== TG 17:0_32:1 ==

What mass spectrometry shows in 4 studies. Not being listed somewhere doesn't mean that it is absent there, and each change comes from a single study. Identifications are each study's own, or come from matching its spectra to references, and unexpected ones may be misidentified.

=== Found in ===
• blood serum (Homo sapiens): 1 study
• blood plasma (Homo sapiens): 1 study
• breast cancer cell lines (Homo sapiens): 1 study
• EO771 cells (Mus musculus): 1 study

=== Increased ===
• EDTA blood plasma of adults | 6 months after COVID-19 hospitalization vs healthy controls | 1.9× (n=28)